Title: Polar serum metabolites in endurance athletes, sprinters, natural bodybuilders and untrained men, at rest and after maximal exercise

Male endurance athletes, sprinters, natural bodybuilders and untrained controls did a graded cycling test to exhaustion after an overnight fast and a standardized diet. Venous serum was drawn 10 minutes before and 5 minutes after the test. Polar metabolites were measured by untargeted reverse-phase UPLC-MS/MS in positive ion mode.

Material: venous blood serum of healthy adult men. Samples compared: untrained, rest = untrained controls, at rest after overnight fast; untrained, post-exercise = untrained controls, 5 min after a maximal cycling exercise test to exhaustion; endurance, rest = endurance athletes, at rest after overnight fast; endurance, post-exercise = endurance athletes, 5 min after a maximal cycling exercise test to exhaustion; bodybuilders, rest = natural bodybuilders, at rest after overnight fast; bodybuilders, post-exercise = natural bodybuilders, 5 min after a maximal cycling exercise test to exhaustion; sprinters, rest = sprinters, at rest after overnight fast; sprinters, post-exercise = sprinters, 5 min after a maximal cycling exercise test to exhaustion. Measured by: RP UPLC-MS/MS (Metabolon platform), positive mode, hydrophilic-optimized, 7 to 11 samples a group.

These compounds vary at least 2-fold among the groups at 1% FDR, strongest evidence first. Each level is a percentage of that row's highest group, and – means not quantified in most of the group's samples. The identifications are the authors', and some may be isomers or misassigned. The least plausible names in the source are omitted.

compound,"untrained, rest","untrained, post-exercise","endurance, rest","endurance, post-exercise","bodybuilders, rest","bodybuilders, post-exercise","sprinters, rest","sprinters, post-exercise"
Succinic acid,17,60,23,90,23,90,21,100
Cysteinesulfinic acid,64,18,78,25,100,36,79,16
Spermidine,61,17,78,34,100,40,77,26
Trigonelline,26,33,91,100,36,41,10,14
Betonicine,97,82,30,30,5,5,100,93
Phosphate,33,96,32,86,33,85,33,100
Quinic acid,17,41,91,100,15,26,5,10
Pyridoxal,67,36,29,15,82,100,55,55
N-Acetylleucine,46,86,39,72,40,71,48,100
Glycerophosphocholine,63,36,100,57,78,43,75,42
Oxindolylalanine,80,34,60,40,96,48,100,41
Imidazoleacetic acid,48,24,74,81,26,10,100,42
N-Acetylproline,52,85,47,73,38,64,51,100
Methionine sulfone,34,28,68,60,100,77,39,31
N-Acetylglutamine,44,75,45,80,38,53,54,100
Argininosuccinic acid,52,77,58,96,45,76,52,100
Imidazolelactic acid,44,38,100,85,56,47,66,55
Indoleacetylcarnitine (tentative),65,52,28,26,62,56,100,79
Guanidinosuccinic acid,29,34,47,63,100,97,35,47
Hypaphorine,45,45,86,100,48,45,23,24
"N,N-Dimethylalanine",23,21,25,26,100,97,71,68
beta-Guanidinopropionic acid,100,100,25,34,37,41,44,59
1-Methylnicotinamide,74,85,46,50,100,88,35,54
4-Guanidinobutanoic acid,100,96,51,45,38,30,77,73
Nicotinamide,68,100,33,44,50,98,48,93
6-Bromotryptophan,100,72,52,42,49,44,77,60
Hypotaurine,64,82,56,76,40,55,72,100
CAR 2:0,57,78,44,96,52,80,54,100
Glutamic acid,81,96,47,85,55,73,89,100
Homostachydrine (tentative),58,48,100,95,49,49,60,50
Formiminoglutamic acid,88,100,46,63,53,74,62,84

Succinate, phosphate and acetylcarnitine rise after the test in every group, in line with heavy energy turnover during exhaustive exercise. Cysteinesulfinic acid, spermidine and glycerophosphocholine fall after exercise. Some group differences at rest follow dietary markers: the coffee-related trigonelline and quinic acid are highest in endurance athletes, and the citrus-related betonicine is lowest in bodybuilders.